# Positive-ion metabolite profile of 8-day-old honey bee drone brains (Apis mellifera ligustica)

Drones of Apis mellifera ligustica were marked at emergence, reared in colonies and sampled at 8 days of age, before they become sexually mature. Brains were dissected away from the compound eyes, ocelli and glands, pooled in threes, and analysed by untargeted reversed-phase LC-MS in positive ion mode. The work was part of a study linking gut microbes with brain metabolism during drone maturation.

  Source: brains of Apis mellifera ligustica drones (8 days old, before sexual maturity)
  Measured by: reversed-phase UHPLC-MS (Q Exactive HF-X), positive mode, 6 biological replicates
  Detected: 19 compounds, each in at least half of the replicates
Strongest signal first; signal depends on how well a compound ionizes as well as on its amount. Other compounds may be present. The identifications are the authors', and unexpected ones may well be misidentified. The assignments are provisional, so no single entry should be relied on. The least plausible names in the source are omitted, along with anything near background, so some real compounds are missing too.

  PC 18:1_18:2
  Phosphocholine
  PC 16:1_18:1
  LPC 16:1
  LPE 16:0
  N-Acetylhistamine
  Isoxanthopterin
  Riboflavin
  Threonine
  Thiamine
  UMP
  Spermine
  Guanosine
  Kynurenic acid
  Xanthine
  Pro-Val
  Xanthopterin
  N-Acetylserotonin
  Citrulline

Phosphatidylcholines, lysophosphatidylcholine and the head-group precursor phosphocholine dominate the list, reflecting membrane-rich neural tissue. N-acetylhistamine is notable because histamine is the photoreceptor transmitter in insects and N-acetylation is one of its inactivation routes; the pteridines isoxanthopterin and xanthopterin are also detected. Only a limited set of named compounds is listed.